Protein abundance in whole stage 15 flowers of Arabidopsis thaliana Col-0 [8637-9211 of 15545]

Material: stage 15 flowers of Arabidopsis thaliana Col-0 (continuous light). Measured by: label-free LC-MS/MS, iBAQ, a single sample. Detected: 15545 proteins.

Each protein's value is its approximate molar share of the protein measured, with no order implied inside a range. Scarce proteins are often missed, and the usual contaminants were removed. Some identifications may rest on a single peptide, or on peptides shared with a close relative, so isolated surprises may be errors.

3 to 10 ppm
- 5MMP, Metalloendoproteinase 5-MMP
- AAP19-2, AP-1 complex subunit sigma-2
- AATL1, Lysine histidine transporter-like 8
- ABCA7, ABC transporter A family member 7
- ABCB29, ABC transporter B family member 29, chloroplastic
- ABCG20, ABC transporter G family member 20
- ABCG28, ABC transporter G family member 28
- ABF2, ABSCISIC ACID-INSENSITIVE 5-like protein 5
- ADF1, Actin-depolymerizing factor 1
- ADO1, Adagio protein 1
- AFB3, Protein AUXIN SIGNALING F-BOX 3
- AG, Floral homeotic protein AGAMOUS
- AGD4, ADP-ribosylation factor GTPase-activating protein AGD4
- AHL23, AT-hook motif nuclear-localized protein 23
- AHL6, AT-hook motif nuclear-localized protein 6
- AKT6, Potassium channel AKT6
- ALPHA-ADR, AP-2 complex subunit alpha-1
- AMSH1, AMSH-like ubiquitin thioesterase 1
- ANNAT8, Annexin D8
- ANTR4, Probable anion transporter 4, chloroplastic
- AOX4, Ubiquinol oxidase 4, chloroplastic/chromoplastic
- APK4, Adenylyl-sulfate kinase 4, chloroplastic
- APR3, 5'-adenylylsulfate reductase 3, chloroplastic
- APY7, Probable apyrase 7
- ARF18, Auxin response factor 18
- ARI7, Probable E3 ubiquitin-protein ligase ARI7
- ASK21, SKP1-like protein 21
- ASY2, Meiosis-specific protein ASY2
- At1g01305, Uncharacterized protein
- At1g02060, Pentatricopeptide repeat-containing protein At1g02060, chloroplastic
- At1g02270, Uncharacterized calcium-binding protein At1g02270
- At1g02360, Glycoside hydrolase family 19 catalytic domain-containing protein
- At1g03050, Putative clathrin assembly protein At1g03050
- At1g05960, ARM repeat superfamily protein
- At1g06030, Probable fructokinase-2
- At1g08050, T6D22.13
- At1g08570, Thioredoxin-like 1-1, chloroplastic
- AT1G10300
- At1g10350, J domain-containing protein
- At1g10380, non-specific serine/threonine protein kinase
- At1g13000, Transmembrane protein, putative (DUF707)
- At1g14340, (thale cress) hypothetical protein
- At1g15410, Uncharacterized protein At1g15410
- At1g16270, Putative Ser/Thr protein kinase
- At1g17330, HD/PDEase domain-containing protein
- At1g18560, BED zinc finger and hAT dimerization domain-containing protein
- At1g19170, (thale cress) hypothetical protein
- At1g20120, GDSL esterase/lipase At1g20120
- At1g21200, F16F4.11 protein
- At1g22180, CRAL-TRIO domain-containing protein
- At1g24095, T23E23.25
- At1g24300, GYF domain-containing protein
- At1g26470, Uncharacterized protein At1g26470
- At1g26520, CobW C-terminal domain-containing protein
- At1g29120, DUF676 domain-containing protein
- AT1G29820
- At1g32360, Zinc finger CCCH domain-containing protein 12
- At1g32520, Uncharacterized protein At1g32520
- At1g36320, Uncharacterized protein
- At1g36980, (thale cress) hypothetical protein
- At1g48570, RanBP2-type domain-containing protein
- At1g51915, Cryptdin protein-like protein
- At1g52343, Transmembrane protein
- At1g54070, Dormancy-associated protein homolog 4
- At1g54620, Pectinesterase inhibitor domain-containing protein
- At1g54920, Uncharacterized protein At1g54920
- At1g55450, S-adenosyl-L-methionine-dependent methyltransferases superfamily protein
- At1g55880, cysteine synthase
- At1g58025, DNA-binding bromodomain-containing protein
- AT1G62085
- At1g63110, AT1G63110 protein
- At1g63310, Uncharacterized protein At1g63310
- At1g64235, Bifunctional inhibitor/lipid-transfer protein/seed storage 2S albumin superfamily protein
- At1g64450, At1g64450
- At1g64890, Probable folate-biopterin transporter 7
- At1g65280, DNAJ heat shock N-terminal domain-containing protein
- At1g67390, Putative F-box protein At1g67390
- At1g70100, Neurofilament heavy protein
- At1g70280, NHL domain-containing protein
- At1g71810, Uncharacterized aarF domain-containing protein kinase At1g71810, chloroplastic
- At1g72740, Telomere repeat-binding factor 5
- At1g73170, P-loop containing nucleoside triphosphate hydrolases superfamily protein
- At1g73885, AT-rich interactive domain protein
- At1g74280, Alpha/beta-Hydrolases superfamily protein
- At1g75190, Uncharacterized protein
- At1g75230, DNA glycosylase superfamily protein
- At1g75420, UDP-Glycosyltransferase superfamily protein
- At1g78010, TrmE-type G domain-containing protein
- AT1G78940
- At1g79020, Enhancer of polycomb-like protein
- At1g80540, Envelope glycoprotein B
- At2g01870, At2g01870
- At2g02910, (thale cress) hypothetical protein
- At2g03140, Alpha/beta-Hydrolases superfamily protein
- At2g03780, At2g03780
- At2g14045, At2g14045
- At2g18100, Transmembrane/coiled-coil protein (DUF726)
- At2g19270, AT2G19270 protein
- At2g20020, CRS2-associated factor 1, chloroplastic
- At2g23520, Pyridoxal phosphate (PLP)-dependent transferases superfamily protein
- At2g24370, RING-type E3 ubiquitin transferase
- At2g24990, Serine/threonine-protein kinase RIO1
- At2g25320, TRAF-like family protein
- At2g25560, At2g25560/F13B15.22
- At2g25910, 3'-5' exonuclease domain-containing protein / K homology domain-containing protein / KH domain-containing protein
- At2g26200, Methyltransferase type 12 domain-containing protein
- At2g26470, Uncharacterized protein At2g26470
- At2g27090, At2g27090
- At2g28600, DEAD/DEAH-box helicase domain-containing protein
- At2g29070, At2g29070
- At2g29210, Putative proline-rich protein
- At2g29900, Presenilin-like protein At2g29900
- AT2G30160
- At2g30630, P-loop containing nucleoside triphosphate hydrolases superfamily protein
- At2g30700, GPI-anchored protein
- At2g31432, Plant invertase/pectin methylesterase inhibitor superfamily protein
- At2g32150, Haloacid dehalogenase-like hydrolase (HAD) superfamily protein
- At2g35330, Uncharacterized protein At2g35330
- At2g39170, (thale cress) hypothetical protein
- At2g39500, Transmembrane protein
- At2g40780, Nucleic acid-binding, OB-fold-like protein
- At2g41250, Haloacid dehalogenase-like hydrolase (HAD) superfamily protein
- At2g41950, At2g41950/T6D20.26
- At2g44580, Zinc ion binding protein
- At2g45590, Receptor-like serine/threonine-protein kinase At2g45590
- At2g46490, Uncharacterized protein
- AT2G46890, Oxidoreductase
- At3g01660, At3g01660
- At3g01920, Threonylcarbamoyl-AMP synthase
- At3g03090, D-xylose-proton symporter-like 1
- At3g03120, ADP-ribosylation factor
- At3g03160, Endoplasmic reticulum transmembrane protein
- At3g04760, Pentatricopeptide repeat-containing protein At3g04760, chloroplastic
- At3g06310, NADH dehydrogenase [ubiquinone] 1 alpha subcomplex subunit 8-A
- At3g06660, PAPA-1-like family protein / zinc finger (HIT type) family protein
- At3g08020, PHD finger family protein
- At3g09850, G-patch domain-containing protein
- At3g11960, Cleavage and polyadenylation specificity factor (CPSF) A subunit protein
- At3g12170, Chaperone DnaJ-domain superfamily protein
- AT3G13180
- At3g13980, Protein BIG GRAIN 1-like A
- At3g14172, GPI-anchored adhesin-like protein
- At3g15160, AP-5 complex subunit zeta-1
- At3g15940, Glycosyl transferase family 1 domain-containing protein
- At3g17430, Probable sugar phosphate/phosphate translocator At3g17430
- At3g17460, Uncharacterized protein
- At3g20040, Hexokinase-4
- At3g20240, Probable mitochondrial adenine nucleotide transporter BTL1
- At3g20650, mRNA cap guanine-N(7) methyltransferase 1
- At3g21290, (thale cress) hypothetical protein
- At3g25400, dCTP pyrophosphatase 1
- At3g25580, Thioredoxin domain-containing protein
- At3g26100, RCC1-like domain-containing protein
- At3g26700, non-specific serine/threonine protein kinase
- At3g26730, RING/U-box superfamily protein
- At3g27050, AT3g27050/MOJ10_14
- At3g27520, Cryptic loci regulator
- At3g28460, Methyltransferase
- At3g30380, Alpha/beta-Hydrolases superfamily protein
- At3g45050, At3g45050
- At3g45090, P-loop NTPase domain-containing protein LPA1 homolog 2
- At3g47490, HNH endonuclease
- At3g48800, (thale cress) hypothetical protein
- At3g49000, DNA-directed RNA polymerase III subunit RPC3
- At3g49320, Metal-dependent protein hydrolase
- At3g49725, GTP-binding protein At3g49725, chloroplastic
- At3g50860, AP-3 complex subunit sigma
- At3g52155, Uncharacterized protein At3g52155, chloroplastic
- At3g52240, Transcriptional regulator ATRX
- At3g53190, Probable pectate lyase 12
- At3g54680, AT3g54680/T5N23_40
- At3g54980, Pentatricopeptide repeat-containing protein At3g54980, mitochondrial
- At3g56080, Probable methyltransferase PMT22
- At3g56680, Single-stranded nucleic acid binding R3H protein
- At3g56720, Pre-mRNA-splicing factor
- At3g58640, non-specific serine/threonine protein kinase
- At3g59040, Pentatricopeptide repeat-containing protein At3g59040
- At3g59510, (thale cress) hypothetical protein
- At3g60260, (thale cress) hypothetical protein
- At3g61670, Uncharacterized protein
- At3g62450, (thale cress) hypothetical protein
- AT3G62860
- At3g62920, (thale cress) hypothetical protein
- At4g00300, Malectin-like domain-containing protein
- At4g02820, Pentatricopeptide repeat-containing protein At4g02820, mitochondrial
- At4g04190, Transmembrane protein
- At4g04750, Sugar transporter ERD6-like 14
- At4g10070, KH domain-containing protein
- At4g10110, At4g10100
- At4g10730, Uncharacterized protein AT4g10730
- AT4G12700
- At4g13730, Ypt/Rab-GAP domain of gyp1p superfamily protein
- AT4G14350
- AT4G15650
- AT4G15820
- AT4G17010
- AT4G17420
- At4g22000, (thale cress) hypothetical protein
- At4g22990, SPX domain-containing membrane protein At4g22990
- At4g23540, ARM repeat superfamily protein
- At4g24760, Alpha/beta-Hydrolases superfamily protein
- At4g26190, Uncharacterized protein At4g26190
- At4g27380, AT4g27380/M4I22_190
- At4g28088, Low temperature and salt responsive protein family
- At4g28990, (thale cress) hypothetical protein
- At4g30820, Cyclin-dependent kinase-activating kinase assembly factor-related / CDK-activating kinase assembly factor-like protein
- At4g31540, Exocyst subunit Exo70 family protein
- At4g32900, peptidyl-tRNA hydrolase
- At4g35150, O-methyltransferase family protein
- At4g35240, DNA-directed RNA polymerase subunit beta, putative (DUF630 and DUF632)
- At4g35335, CMP-sialic acid transporter 4
- At4g36180, Probable LRR receptor-like serine/threonine-protein kinase At4g36180
- At4g36390, CDK5RAP1-like protein
- At4g38640, Choline transporter-like protein
- At4g39840, Cell wall integrity/stress response component-like protein
- AT4G40000
- At5g01950, non-specific serine/threonine protein kinase
- At5g02130, Tetratricopeptide repeat (TPR)-like superfamily protein
- At5g03250, BTB/POZ domain-containing protein At5g03250
- AT5G04480
- AT5G04840
- At5g05950, (thale cress) hypothetical protein
- At5g06220, Uncharacterized protein At5g06220
- At5g06240, Emb2735
- At5g06430, Uncharacterized protein At5g06430
- At5g06590, Uncharacterized protein
- At5g07970, Uncharacterized protein At5g07970
- At5g08320, At5g08320
- At5g08630, Uncharacterized protein At5g08630
- At5g11020, Protein kinase superfamily protein
- AT5G11480
- At5g11700, Uncharacterized protein At5g11700
- At5g13390, NEF1
- At5g13950, DEUBAD domain-containing protein
- At5g14440, Surfeit locus protein 2 (SURF2)
- At5g14550, (thale cress) hypothetical protein
- AT5G16520
- At5g17280, (thale cress) hypothetical protein
- At5g19960, Glycine-rich RNA-binding protein, putative
- At5g20130, (thale cress) hypothetical protein
- At5g20190, Tetratricopeptide repeat (TPR)-like superfamily protein
- At5g22050, (thale cress) hypothetical protein
- At5g24060, Pentatricopeptide repeat (PPR) superfamily protein
- At5g26880, AGL26
- At5g27395, Large ribosomal subunit protein mL45
- At5g28300, Trihelix transcription factor GTL2
- AT5G35690
- At5g35740, X8 domain-containing protein
- AT5G36739
- At5g38060, Carboxypeptidase
- At5g39090, Uncharacterized protein
- At5g39900, Translation factor GUF1 homolog, mitochondrial
- At5g43450, 1-aminocyclopropane-1-carboxylate oxidase homolog 10
- At5g43745, Putative ion channel POLLUX-like 2
- AT5G44000, GST C-terminal domain-containing protein
- At5g44450, Alpha N-terminal protein methyltransferase 1
- At5g45590, (thale cress) hypothetical protein
- AT5G47020
- At5g49100, Vitellogenin-like protein
- At5g49945, Uncharacterized protein At5g49945
- At5g52882, AT5G52882 protein
- AT5G53150
- AT5G53440
- At5g53930, Uncharacterized protein
- At5g55960, Transmembrane protein 245
- At5g56140, KH domain-containing protein At5g56140
- At5g56890, Protein kinase superfamily protein
- At5g60170, RNA binding (RRM/RBD/RNP motifs) family protein
- At5g60590, Threonylcarbamoyl-AMP synthase
- At5g61330, Uncharacterized protein
- At5g62950, DNA-directed RNA polymerase III subunit RPC9
- At5g63000, Complex I assembly factor TIMMDC1, mitochondrial
- At5g63010, Diphthine methyltransferase
- AT5G63060
- At5g63260, Zinc finger CCCH domain-containing protein 67
- AT5G64360
- At5g64480, At5g64480
- At5g65520, Tetratricopeptide repeat (TPR)-like superfamily protein
- At5g66000, Uncharacterized protein At5g66000
- At5g66010, RRM domain-containing protein
- At5g66180, SAM-dependent MTase RsmB/NOP-type domain-containing protein
- At5g66740, (thale cress) hypothetical protein
- At5g66950, Uncharacterized protein At5g66950
- At5g67220, tRNA-dihydrouridine(16/17) synthase [NAD(P)(+)]
- At5g67460, glucan endo-1,3-beta-D-glucosidase
- ATC401, Pentatricopeptide repeat-containing protein At5g21222
- ATG5, Autophagy protein 5
- ATG8D, Autophagy-related protein 8d
- ATI2, ATG8-interacting protein 2
- ATOBGM, Probable GTP-binding protein OBGM, mitochondrial
- AUG2, AUGMIN subunit 2
- AUG3, AUGMIN subunit 3
- AUG7, AUGMIN subunit 7
- AVT1C, Amino acid transporter AVT1C
- AVT6E, Amino acid transporter AVT6E
- B'EPSILON, Serine/threonine protein phosphatase 2A 57 kDa regulatory subunit B' epsilon isoform
- B'ZETA, Serine/threonine protein phosphatase 2A 59 kDa regulatory subunit B' zeta isoform
- B1L, Protein BYPASS1-LIKE
- BCHB, BEACH domain-containing protein B
- BEL1, Homeobox protein BEL1 homolog
- BHLH13, Transcription factor bHLH13
- BLH10, BEL1-like homeodomain protein 10
- BLH9, BEL1-like homeodomain protein 9
- BLOS2, Biogenesis of lysosome-related organelles complex 1 subunit 2
- BRCC36B
- CAD2, Cinnamyl alcohol dehydrogenase 2
- CALS11, Callose synthase 11
- CAPH, Condensin complex subunit 2
- CAT9, Cationic amino acid transporter 9, chloroplastic
- CCB4, Protein COFACTOR ASSEMBLY OF COMPLEX C SUBUNIT B CCB4, chloroplastic
- CCZ1A, Vacuolar fusion protein CCZ1 homolog A
- CHR17, ISWI chromatin-remodeling complex ATPase CHR17
- CIPK3, CBL-interacting serine/threonine-protein kinase 3
- CLC-B, Chloride channel protein CLC-b
- CML10, Calmodulin-like protein 10
- CML23, Probable calcium-binding protein CML23
- COBL1, COBRA-like protein 1
- COBL2, COBRA-like protein 2
- CP1, Calcium-binding protein CP1
- CPL3, RNA polymerase II C-terminal domain phosphatase-like 3
- CPR1, F-box protein CPR1
- CRCK3, Calmodulin-binding receptor-like cytoplasmic kinase 3
- CRK38, Cysteine-rich receptor-like protein kinase 38
- CRRSP17, Putative cysteine-rich repeat secretory protein 17
- CSLB4, Cellulose synthase-like protein B4
- CSN5B, COP9 signalosome complex subunit 5b
- CTF2A
- CYCT1-4, Cyclin-T1-4
- CYP77B1
- CYP90A1, 3beta,22alpha-dihydroxysteroid 3-dehydrogenase
- CYSTM8, Protein CYSTEINE-RICH TRANSMEMBRANE MODULE 8
- DET2, Steroid 5-alpha-reductase DET2
- DHNAT2, 1,4-dihydroxy-2-naphthoyl-CoA thioesterase 2
- DOF1.7, Dof zinc finger protein DOF1.7
- DOF4.6, Dof zinc finger protein DOF4.6
- DOX2, Alpha-dioxygenase 2
- DPB2, DNA polymerase epsilon subunit B
- DRM1, Dormancy-associated protein 1
- DTX37, Protein DETOXIFICATION 37
- DTX40, Protein DETOXIFICATION 40
- DTX44, Protein DETOXIFICATION 44, chloroplastic
- ECT11
- ELP6, Elongator complex protein 6
- ENGASE2, Cytosolic endo-beta-N-acetylglucosaminidase 2
- ENODL18, Early nodulin-like protein 18
- ENP1, Bystin
- ERD2B, ER lumen protein-retaining receptor B
- ERL1, LRR receptor-like serine/threonine-protein kinase ERL1
- EX1, Protein EXECUTER 1, chloroplastic
- EXPA14, Expansin-A14
- FBL4, F-box/LRR-repeat protein 4
- FCA, Flowering time control protein FCA
- FH14, Formin-like protein 14
- FLOT1, Flotillin-like protein 1
- FLP1, Flowering-promoting factor 1-like protein 1
- FLS2, LRR receptor-like serine/threonine-protein kinase FLS2
- FOLK, Farnesol kinase, chloroplastic
- FRO7, Ferric reduction oxidase 7, chloroplastic
- FRS3, Protein FAR1-RELATED SEQUENCE 3
- FTB, Protein farnesyltransferase subunit beta
- FUT11, Glycoprotein 3-alpha-L-fucosyltransferase A
- GAE5, UDP-glucuronate 4-epimerase 5
- GAUT6, Probable galacturonosyltransferase 6
- GEBP, GLABROUS1 enhancer-binding protein
- GFS12, Protein GFS12
- GINT1, Glucosamine inositolphosphorylceramide transferase 1
- GK3, Guanylate kinase 3, chloroplastic
- GNL2, ARF guanine-nucleotide exchange factor GNL2
- GONST3, GDP-mannose transporter GONST3
- GPX4, Probable glutathione peroxidase 4
- GSTF4, Glutathione S-transferase F4
- GSTU24, Glutathione S-transferase U24
- GSTU3, Glutathione S-transferase U3
- GTE5, Transcription factor GTE5, chloroplastic
- GTE8, Transcription factor GTE8
- HCF107, Protein high chlorophyll fluorescent 107
- HIPP06, Heavy metal-associated isoprenylated plant protein 6
- HIPP09, Heavy metal-associated isoprenylated plant protein 9
- HIR3, Hypersensitive-induced response protein 3
- HISN5B, Imidazoleglycerol-phosphate dehydratase 2, chloroplastic
- HSFA5, Heat stress transcription factor A-5
- HSPRO2, Nematode resistance protein-like HSPRO2
- IAN8, Immune-associated nucleotide-binding protein 8
- ICME, Isoprenylcysteine alpha-carbonyl methylesterase ICME
- ICR4, Interactor of constitutive active ROPs 4
- IMPA9, Importin subunit alpha-9
- INDH, Iron-sulfur protein required for NADH dehydrogenase, mitochondrial
- IP5P12, Type I inositol polyphosphate 5-phosphatase 12
- IQD14, Protein IQ-DOMAIN 14
- JMJ22, Arginine-specific demethylase JMJ22
- JMT, Jasmonate O-methyltransferase
- KIN12, SNF1-related protein kinase catalytic subunit alpha KIN12
- KIN7D, Kinesin-like protein KIN-7D, mitochondrial
- KINUB, Kinesin-like protein KIN-UB
- KMS2, Vacuole membrane protein KMS2
- KRP4, Cyclin-dependent kinase inhibitor 4
- KTN80.2, Katanin p80 WD40 repeat-containing subunit B1 homolog KTN80.2
- KTN80.3, Katanin p80 WD40 repeat-containing subunit B1 homolog KTN80.3
- LAX3, Auxin transporter-like protein 3
- LCBK1, Sphingoid long-chain bases kinase 1
- LCR36, Defensin-like protein 155
- LD, Homeobox protein LUMINIDEPENDENS
- LOX3, Lipoxygenase 3, chloroplastic
- LSM1B, Sm-like protein LSM1B
- LTPG9, Non-specific lipid transfer protein GPI-anchored 9
- LWD2, WD repeat-containing protein LWD2
- LYK5, Protein LYK5
- MAG2, RINT1-like protein MAG2
- MAIL3, Serine/threonine-protein phosphatase 7 long form homolog
- MAP2A, Methionine aminopeptidase 2A
- MBD5, Methyl-CpG-binding domain-containing protein 5
- MBP2C, Protein MICROTUBULE BINDING PROTEIN 2C
- MED11, Mediator of RNA polymerase II transcription subunit 11
- MED22B, Mediator of RNA polymerase II transcription subunit 22b
- MED28, Mediator of RNA polymerase II transcription subunit 28
- MEKK1, Mitogen-activated protein kinase kinase kinase 1
- MHX, Magnesium/proton exchanger
- MIS12, Protein MIS12 homolog
- MKK6, Mitogen-activated protein kinase kinase 6
- MLN51, Protein MLN51 homolog
- MNM1, Protein METABOLIC NETWORK MODULATOR 1
- MORF4, Multiple organellar RNA editing factor 4, mitochondrial
- MPK2, Mitogen-activated protein kinase 2
- MPK20, Mitogen-activated protein kinase 20
- MSSP1, Monosaccharide-sensing protein 1
- MSSP3, Monosaccharide-sensing protein 3
- MYC2, Transcription factor MYC2
- NAC014, NAC domain-containing protein 14
- NAC056, NAC transcription factor 56
- NADK1, NAD(H) kinase 1
- NAKR1, Protein SODIUM POTASSIUM ROOT DEFECTIVE 1
- NDC80, Kinetochore protein NDC80 homolog
- NDX, Nodulin homeobox
- NFXL2, NF-X1-type zinc finger protein NFXL2
- NFYC2, Nuclear transcription factor Y subunit C-2
- NIC2, Nicotinamidase 2
- NOP2B, 26S rRNA (cytosine-C(5))-methyltransferase NOP2B
- NPF6.2, Protein NRT1/ PTR FAMILY 6.2
- NRAMP4, Metal transporter Nramp4
- NRPB6B, DNA-directed RNA polymerases II and V subunit 6B
- NRPE5C, DNA-directed RNA polymerase V subunit 5C
- NRT2.7, High affinity nitrate transporter 2.7
- NSL1, MACPF domain-containing protein NSL1
- NSUN5, 25S rRNA (cytosine-C(5))-methyltransferase NSUN5
- NYC1, Probable chlorophyll(ide) b reductase NYC1, chloroplastic
- OBE4, Protein OBERON 4
- OCP3, Protein OVEREXPRESSOR OF CATIONIC PEROXIDASE 3
- OCT1, Mitochondrial intermediate peptidase, mitochondrial
- P85, Senescence/dehydration-associated protein At4g35985, chloroplastic
- PAB7, Polyadenylate-binding protein 7
- PAD4, Lipase-like PAD4
- PAL3, Phenylalanine ammonia-lyase 3
- PAM16L2, Mitochondrial import inner membrane translocase subunit PAM16 like 2
- PAP5, Probable plastid-lipid-associated protein 5, chloroplastic
- PAT14, Probable protein S-acyltransferase 14
- PBL1, Probable serine/threonine-protein kinase PBL1
- PBL17, Probable serine/threonine-protein kinase PBL17
- PBL27, Serine/threonine-protein kinase PBL27
- PBRP1, Plant-specific TFIIB-related protein 1
- PDLP7, Plasmodesmata-located protein 7
- PDLP8, Plasmodesmata-located protein 8
- PER33, Peroxidase 33
- PER55, Peroxidase 55
- PERK8, Proline-rich receptor-like protein kinase PERK8
- PEX19-2, Peroxisome biogenesis protein 19-2
- PHL7, Myb family transcription factor PHL7
- PILS5, Protein PIN-LIKES 5
- PLDZETA1, Phospholipase D zeta 1
- PLMT, Phosphatidyl-N-methylethanolamine N-methyltransferase
- PME13, Probable pectinesterase/pectinesterase inhibitor 13
- PME38, Putative pectinesterase/pectinesterase inhibitor 38
- PME41, Probable pectinesterase/pectinesterase inhibitor 41
- PME61, Probable pectinesterase/pectinesterase inhibitor 61
- PMEI2, Pectinesterase inhibitor 2
- PNSB3, Photosynthetic NDH subunit of subcomplex B 3, chloroplastic
- PNSB4, Photosynthetic NDH subunit of subcomplex B 4, chloroplastic
- PNSL3, Photosynthetic NDH subunit of lumenal location 3, chloroplastic
- POL2A, DNA polymerase epsilon catalytic subunit A
- PPC6-7, Probable protein phosphatase 2C 73
- PRK6, Pollen receptor-like kinase 6
- PRORP1, Proteinaceous RNase P 1, chloroplastic/mitochondrial
- PSB27-2, Photosystem II D1 precursor processing protein PSB27-H2, chloroplastic
- PSD1, Phosphatidylserine decarboxylase proenzyme 1, mitochondrial
- PTEN2B, Phosphatidylinositol 3,4,5-trisphosphate 3-phosphatase and protein-tyrosine-phosphatase PTEN2B
- PUB14, U-box domain-containing protein 14
- PUB3, U-box domain-containing protein 3
- PUB43, U-box domain-containing protein 43
- PUP18, Probable purine permease 18
- QQT1, GPN-loop GTPase QQT1
- RABG3B, Ras-related protein RABG3b
- RALFL4, Protein RALF-like 4
- RD22, BURP domain protein RD22
- RDM1, Protein RDM1
- RDM3, Protein RNA-directed DNA methylation 3
- RGLG3, E3 ubiquitin-protein ligase RGLG3
- RH25, DEAD-box ATP-dependent RNA helicase 25
- RLP19, Receptor-like protein 19
- RLT1, Homeobox-DDT domain protein RLT1
- ROD1, Phosphatidylcholine:diacylglycerol cholinephosphotransferase 1
- ROS1, DNA glycosylase/AP lyase ROS1
- ROS3, Protein REPRESSOR OF SILENCING 3
- RPA3B, Replication protein A 14 kDa subunit B
- RPN5B, 26S proteasome non-ATPase regulatory subunit 12 homolog B
- RPP13L4, Disease resistance RPP13-like protein 4
- RPP8L4, Probable disease resistance RPP8-like protein 4
- RTNLB14, Reticulon-like protein B14
- RUK, Serine/threonine-protein kinase RUNKEL
- SAC3, Phosphoinositide phosphatase SAC3
- SAMBA, Protein SAMBA
- SAP2, Zinc finger A20 and AN1 domain-containing stress-associated protein 2
- SAT32
- SCAB1, Stomatal closure-related actin-binding protein 1
- SCAMP2, Secretory carrier-associated membrane protein 2
- SCC2, Sister chromatid cohesion protein SCC2
- SCO2, Protein disulfide-isomerase SCO2
- SCRL16, Putative defensin-like protein 238
- SEC16B, Protein transport protein SEC16B homolog
- SEC61G3, Protein transport protein Sec61 subunit gamma-3
- SIC, Protein SICKLE
- SIS8, Probable serine/threonine-protein kinase SIS8
- SK2, Shikimate kinase 2, chloroplastic
- SKIP1, F-box protein SKIP1
- SMP1, Pre-mRNA-splicing factor SLU7-A
- SOV, Inactive exonuclease DIS3L2
- SPH21, S-protein homolog 21
- SPL1, Squamosa promoter-binding-like protein 1
- SPPL4, Signal peptide peptidase-like 4
- SPX2, SPX domain-containing protein 2
- SQE1, Squalene epoxidase 1
- SSL1, Protein STRICTOSIDINE SYNTHASE-LIKE 1
- SUD1, Probable E3 ubiquitin ligase SUD1
- SULTR3;3, Probable sulfate transporter 3.3
- SUS5, Sucrose synthase 5
- SUVR1, Probable inactive histone-lysine N-methyltransferase SUVR1
- SWEET13, Bidirectional sugar transporter SWEET13
- SYP122, Syntaxin-122
- TAF2, Transcription initiation factor TFIID subunit 2
- TCP10, Transcription factor TCP10
- TCP14, Transcription factor TCP14
- TCP9, Transcription factor TCP9
- TERC, Thylakoid membrane protein TERC, chloroplastic
- TFB1-1, General transcription and DNA repair factor IIH subunit TFB1-1
- TGA2, Transcription factor TGA2
- TIM21, Probable mitochondrial import inner membrane translocase subunit TIM21
- TIM23-1, Mitochondrial import inner membrane translocase subunit TIM23-1
- TIN1, Protein TUNICAMYCIN INDUCED 1
- TIP5-1, Probable aquaporin TIP5-1
- TOL8, TOM1-like protein 8
- TOM7-1, Mitochondrial import receptor subunit TOM7-1
- TOPP5, Serine/threonine-protein phosphatase PP1 isozyme 5
- TOPP9, Serine/threonine-protein phosphatase PP1 isozyme 9
- TPR16
- TRZ2, tRNase Z TRZ2, chloroplastic
- TRZ4, tRNAse Z TRZ4, mitochondrial
- TTL4, TPR repeat-containing thioredoxin TTL4
- UBP7, Ubiquitin carboxyl-terminal hydrolase 7
- UCH1, Ubiquitin carboxyl-terminal hydrolase
- UGT74F1, Flavonol 7-O-beta-glucosyltransferase UGT74F1
- UVH1, DNA repair endonuclease UVH1
- VAL1, B3 domain-containing transcription repressor VAL1
- VPS20.2, Vacuolar protein sorting-associated protein 20 homolog 2
- VPS3, Vacuolar sorting protein 3
- VSR7, Vacuolar-sorting receptor 7
- WAT1, Protein WALLS ARE THIN 1
- WCRKC1, Thioredoxin-like 3-1, chloroplastic
- WDR5B, COMPASS-like H3K4 histone methylase component WDR5B
- WEL1, Protein WEAK CHLOROPLAST MOVEMENT UNDER BLUE LIGHT-like 1
- WIP2, WPP domain-interacting protein 2
- WRKY20, Probable WRKY transcription factor 20
- XBAT35, Putative E3 ubiquitin-protein ligase XBAT35
- XI-H, Myosin-14
- XRCC1, DNA-repair protein XRCC1
- ZFP2, Zinc finger protein 2
- ZFWD1, Zinc finger CCCH domain-containing protein 48
- ZHD11, Zinc-finger homeodomain protein 11